Annotated secondary metabolites in peeled crown root of kava (Piper methysticum)

These samples are the inner crown root of dried, mature kava plants (cultivar Loa Leka, Fiji) after the outer peel was removed. Peeled root is the part traditionally used to prepare the kava beverage. Ethanol extracts of the powdered tissue were analysed by reverse-phase LC-MS in negative mode, with compounds annotated by accurate mass.

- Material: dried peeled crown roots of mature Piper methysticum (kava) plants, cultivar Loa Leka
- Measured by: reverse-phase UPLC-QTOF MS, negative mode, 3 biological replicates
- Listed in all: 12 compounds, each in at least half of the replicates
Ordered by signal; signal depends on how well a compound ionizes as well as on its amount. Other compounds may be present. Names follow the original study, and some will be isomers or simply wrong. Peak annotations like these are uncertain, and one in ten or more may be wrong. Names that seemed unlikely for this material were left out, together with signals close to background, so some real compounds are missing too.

- Flavokawain B
- Flavokawain A
- 11-Hydroxy-12-methoxydihydrokawain
- Bornyl ferulate
- Bornyl caffeate
- 3,4-Methylenedioxycinnamic acid
- Methysticin
- Dihydromethysticin
- Dihydrokavain
- Phenylacetic acid
- Bornyl p-coumarate
- Cinnamic acid

The chalcones flavokawain B and A give the strongest signals, followed by the kavalactone-related 11-hydroxy-12-methoxydihydrokawain. Negative-mode signal reflects ionization efficiency as well as amount, so the classical kavalactones may be understated.